# Volatile compounds in Gougunao green tea (Camellia sinensis) made with mechanical–manual hybrid versus fully mechanical fixation

Fixation is the heating step in green tea manufacture that inactivates leaf enzymes such as polyphenol oxidase, and Gougunao tea from Jiangxi, China, is traditionally made with two rounds of fixation and rolling. One-bud-two-leaf shoots of cultivar Gougunao No. 2 from a single harvest were processed either entirely by machine or by machine fixation followed by manual pan fixation. The two workflows also differ in fixation temperature, duration and rolling time. Aroma volatiles of the finished tea were profiled by headspace solid-phase microextraction GC-MS in selected-ion monitoring mode against a targeted compound library.

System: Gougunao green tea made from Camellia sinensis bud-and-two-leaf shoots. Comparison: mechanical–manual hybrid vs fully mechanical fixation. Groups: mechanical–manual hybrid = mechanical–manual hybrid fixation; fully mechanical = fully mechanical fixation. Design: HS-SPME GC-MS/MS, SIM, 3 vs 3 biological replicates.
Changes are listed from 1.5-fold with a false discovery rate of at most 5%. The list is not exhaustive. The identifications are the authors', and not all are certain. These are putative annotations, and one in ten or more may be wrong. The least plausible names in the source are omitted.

Of 52 compounds compared, none was higher and 1 lower in “mechanical–manual hybrid” than in “fully mechanical”.

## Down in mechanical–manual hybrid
alpha-Farnesene: 2.2×, 3/3 agree.

alpha-Farnesene, a sesquiterpene hydrocarbon that is a common constituent of tea aroma, was about twofold lower in the hybrid-fixed tea. All teas came from one batch of fresh leaves, so the comparison reflects processing within that batch. Because the workflows differ in several settings at once, the difference cannot be assigned to manual handling alone.